**TG 45:2**

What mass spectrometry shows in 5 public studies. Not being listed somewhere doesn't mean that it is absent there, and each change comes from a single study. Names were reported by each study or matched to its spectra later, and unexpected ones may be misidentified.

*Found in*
  Huh7 cells (Homo sapiens)  1 study
  breast milk (Homo sapiens)  1 study
  esophageal squamous cell carcinoma cells (Homo sapiens)  1 study
  OVCAR-8 cells (Homo sapiens)  1 study
  ovary (Mytilus edulis)  1 study
  testis (Mytilus edulis)  1 study

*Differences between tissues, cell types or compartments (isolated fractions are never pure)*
  Mytilus edulis | ovary vs testis | 2.2-fold higher (n=43)